== Sterol lipids in the hippocampus of young and middle-aged female C57BL/6J mice ==

Hippocampi were dissected from female C57BL/6J mice aged 6 weeks or 68 weeks. Total sterols, free plus those released from esters by alkaline hydrolysis, were extracted, derivatized with picolinic acid and measured by liquid chromatography–ion mobility–tandem mass spectrometry. The brain makes its own cholesterol, because plasma cholesterol does not cross the blood–brain barrier, so biosynthetic intermediates reflect local synthesis. At 6 weeks mice are adolescent and still myelinating, so this comparison covers late maturation as well as ageing.

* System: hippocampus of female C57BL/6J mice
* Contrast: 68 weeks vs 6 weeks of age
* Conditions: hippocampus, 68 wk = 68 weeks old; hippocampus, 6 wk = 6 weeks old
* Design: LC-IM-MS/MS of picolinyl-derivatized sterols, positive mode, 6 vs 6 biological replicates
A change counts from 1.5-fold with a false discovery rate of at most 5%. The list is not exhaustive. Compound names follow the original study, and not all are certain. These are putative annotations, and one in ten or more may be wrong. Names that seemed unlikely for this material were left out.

Of 14 compounds tested, none was higher and 1 lower in “hippocampus, 68 wk” than in “hippocampus, 6 wk”.

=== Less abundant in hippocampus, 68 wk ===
Name,Fold,q
7-Dehydrocholesterol,2.1×,3e-05

7-Dehydrocholesterol, the immediate precursor of cholesterol in the Kandutsch–Russell branch of synthesis, is lower in the older animals, which fits slower cholesterol synthesis once developmental myelination ends.